Title: Tumour metabolite changes after two days of NAMPT inhibition under niacin-free diet in mouse xenografts of human small cell lung carcinoma

Mice bearing Lu-139 small cell lung carcinoma xenografts were kept on a niacin-free diet and then treated daily with the oral NAMPT inhibitor GNE-617; tumours taken two days into treatment are compared with tumours from mice on the diet alone. NAMPT drives NAD salvage from nicotinamide, and removing dietary niacin limits the alternative route through nicotinic acid riboside. Loss of NAD is expected to stall NAD-dependent steps such as GAPDH in glycolysis.

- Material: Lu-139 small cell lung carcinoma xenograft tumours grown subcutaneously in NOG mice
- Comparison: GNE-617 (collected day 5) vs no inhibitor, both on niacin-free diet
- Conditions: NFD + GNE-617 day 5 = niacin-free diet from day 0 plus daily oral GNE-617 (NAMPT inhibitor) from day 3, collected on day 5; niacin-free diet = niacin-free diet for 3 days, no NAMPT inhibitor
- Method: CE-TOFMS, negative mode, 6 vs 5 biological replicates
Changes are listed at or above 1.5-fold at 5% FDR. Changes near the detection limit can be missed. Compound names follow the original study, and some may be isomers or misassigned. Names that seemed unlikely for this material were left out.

Of 46 compounds tested, 13 were higher and 16 lower in “NFD + GNE-617 day 5” than in “niacin-free diet”.

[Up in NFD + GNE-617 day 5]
molecule,fold
Isocitric acid,27x
Citric acid,14x
Glucose 1-phosphate,11x
"Fructose 1,6-bisphosphate",6.2x
Dihydroxyacetone phosphate,5.9x
Glucose 6-phosphate,4.3x
Fructose 6-phosphate,3.7x
3-Phosphoglyceric acid,2.6x
Malic acid,2.6x
Fumaric acid,2.4x
3-Hydroxy-3-methylglutaric acid,2.2x
Sedoheptulose 7-phosphate,1.7x
Adenylosuccinic acid,1.5x

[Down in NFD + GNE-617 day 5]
metabolite,fold
NADPH,4.2x
UTP,3.6x
NADP+,3.2x
UDP,3x
CTP,3x
2-Hydroxyglutaric acid,2.9x
NADH,2.8x
UDP-glucuronic acid,2.5x
CDP,2.5x
"2,3-Bisphosphoglyceric acid",2.5x
UMP,2.4x
Succinic acid,2x
CMP,1.8x
Pantothenic acid,1.7x
GTP,1.6x
Glycerol 3-phosphate,1.6x

Intermediates upstream of GAPDH rise, including fructose 1,6-bisphosphate, dihydroxyacetone phosphate and hexose phosphates, together with citrate and isocitrate, while NADH, NADP+ and NADPH fall. Pyrimidine nucleotides (UTP, UDP, CTP, CDP) drop more than adenine nucleotides at this stage.